## Metabolites in subcutaneous 4T1 mammary tumours of saline-treated BALB/c mice (HILIC LC-MS, negative ion mode)

4T1 is a mouse mammary carcinoma line that models triple-negative breast cancer and grows as a syngeneic graft in immunocompetent BALB/c mice. Female mice were injected subcutaneously with 4T1 cells in the armpit and given normal saline daily for 14 days as the untreated control arm of a herbal-granule efficacy study. Whole tumours were excised 12 hours after the last dose, snap-frozen and extracted with methanol/acetonitrile. Polar and lipid metabolites were then profiled by hydrophilic-interaction LC-MS in negative ion mode.

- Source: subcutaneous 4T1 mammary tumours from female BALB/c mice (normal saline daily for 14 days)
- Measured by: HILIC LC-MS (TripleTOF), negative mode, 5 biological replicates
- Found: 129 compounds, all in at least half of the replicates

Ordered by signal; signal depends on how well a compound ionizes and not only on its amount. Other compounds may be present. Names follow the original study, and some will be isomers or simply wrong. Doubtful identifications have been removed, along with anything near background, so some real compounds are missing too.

- Cholesterol sulfate
- Palmitic acid
- Arachidonic acid
- Oleic acid
- Linoleic acid
- Xanthine
- Uracil
- Glutathione disulfide
- Taurine
- Lactic acid
- Citric acid
- Glycerophosphoethanolamine
- Glutamic acid
- Docosahexaenoic acid
- PI 38:4
- Palmitoleic acid
- Malic acid
- PG 16:0_18:1
- Indoxyl sulfate
- myo-Inositol
- Mannose 6-phosphate
- PE P-16:0/22:6
- Phenylalanine
- PE P-16:0/20:4
- FA 24:1
- PE P-18:1/22:6
- Uridine
- PI 38:5
- Glutamine
- Xanthosine
- Aspartic acid
- Pantothenic acid
- Uric acid
- LPE 18:0
- PS 18:0_22:6
- Fructose 1,6-bisphosphate
- Inosine
- Myristic acid
- PG 16:0_18:2
- N-Glycolylneuraminic acid
- PS 18:0_20:4
- Proline
- PE 16:0_18:1
- Alanine
- UDP-N-acetylglucosamine
- PI 36:4
- PE 16:0_20:4
- Deoxyinosine
- Threonine
- Asparagine
- N-Acetylaspartic acid
- Tryptophan
- Cysteine-glutathione disulfide
- Tyrosine
- PE 16:0_18:2
- Phosphate
- 3-Hydroxy-3-methylglutaric acid
- Pseudouridine
- N-Acetylneuraminic acid
- Lysine
- Glutathione
- Heptadecanoic acid
- PS 38:6
- LPG 16:0
- Fumaric acid
- LPE 18:2
- 9-HODE
- EPA
- 2-Phosphoglyceric acid
- PI 38:6
- CMP-N-acetylneuraminic acid
- Citrulline
- Pyruvic acid
- Arachidic acid
- Ascorbic acid
- PE 16:0_16:0
- LPC O-16:0
- UDP-glucose
- LPS 18:1
- UDP-glucuronic acid
- PS 16:0_20:4
- N-Acetylaspartylglutamic acid
- Cer 34:2;O2
- N-Acetylglucosamine 1-phosphate
- PA 18:0_18:2
- PE 32:1
- PS 40:4
- Orotic acid
- CDP-ethanolamine
- cis-Aconitic acid
- PE P-18:0/18:1
- Glucose
- PS 16:0_18:1
- Hippuric acid
- Phosphoenolpyruvic acid
- ATP
- 6-Phosphogluconic acid
- N-Acetylglutamic acid
- PA 16:0_18:2
- Fructose
- alpha-Tocopherol
- GMP
- Gly-Glu
- SM 34:1;O2
- Hydroxyphenyllactic acid
- Gly-Asp
- Glyceric acid
- Glu-Asp
- Gly-His
- UMP
- UDP-galactose
- Hydroxyisocaproic acid
- ADP
- 3-Hydroxybutyric acid
- Gly-Thr
- 1-Methylguanosine
- SM 34:2;O2
- CDP-choline
- 2-Methylguanosine
- LPA 18:1
- Ala-Asn
- N6-Acetyllysine
- Isovalerylglycine
- Indole-3-propionic acid
- GDP-fucose
- UTP
- NADH
- Isobutyrylglycine
- GTP

Cholesterol sulfate and free fatty acids such as palmitic, arachidonic, oleic and linoleic acid give the strongest signals, with xanthine, uracil, glutathione disulfide, taurine and lactate also prominent. Intensities reflect ionization efficiency as well as amount, so rankings across chemical classes are not direct measures of concentration. A subcutaneous tumour contains host stroma and blood, so circulating metabolites such as the gut-microbial product indoxyl sulfate are expected alongside tumour-cell metabolites.